## Diosmetin

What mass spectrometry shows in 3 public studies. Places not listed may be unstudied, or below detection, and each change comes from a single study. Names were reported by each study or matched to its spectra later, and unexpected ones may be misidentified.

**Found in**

* stem (Mentha canadensis) [1 study]
* root (Prunus mume with Prunus persica) [1 study]
* root (Prunus mume) [1 study]

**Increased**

* Yulin Tong Bu formula vs no treatment, both in PCOS model mice, in feces of female C57BL/6 mice: 22× (n=6)

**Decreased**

* PCOS model (high-fat diet + DHEA) vs normal chow + vehicle, in feces of female C57BL/6 mice: 29× (n=6)
* Prunus mume rootstock vs Prunus persica rootstock, in root graft interface of Prunus mume 'Longyan' grafted plants: 1.8× (n=6)